Title: Metabolites identified in pooled human blood plasma by GC-MS

Heparinized plasma from healthy adult volunteers was pooled and analyzed by gas chromatography–mass spectrometry with electron-impact ionization. Samples were prepared by headspace solid-phase microextraction with an SPME Arrow fiber, a solvent-free approach that traps volatile and semi-volatile compounds above a salt-saturated sample. A conventional solvent-extraction and derivatization workflow was also run for comparison. The work was a method optimization, so the names come from all extraction settings together.

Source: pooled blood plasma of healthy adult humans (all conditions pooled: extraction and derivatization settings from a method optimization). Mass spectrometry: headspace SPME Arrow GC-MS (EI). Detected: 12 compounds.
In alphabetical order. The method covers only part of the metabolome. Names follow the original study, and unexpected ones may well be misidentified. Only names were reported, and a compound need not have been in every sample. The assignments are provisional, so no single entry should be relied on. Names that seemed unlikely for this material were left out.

  1,5-Anhydroglucitol
  Arachidic acid
  Behenic acid
  Capric acid
  Caprylic acid
  Erythritol
  Glycerol
  Heptadecanoic acid
  Lauric acid
  Nonanal
  Palmitic acid
  Pentadecanoic acid

Saturated fatty acids make up most of the list, running from caprylic (C8) to behenic (C22) acid and including the odd-chain pentadecanoic and heptadecanoic acids. The polyols glycerol and erythritol, the glucose analogue 1,5-anhydroglucitol and the aldehyde nonanal were also reported. All identifications are putative spectral-library matches, and because a single pool was analyzed, the list describes the method's coverage rather than differences between people.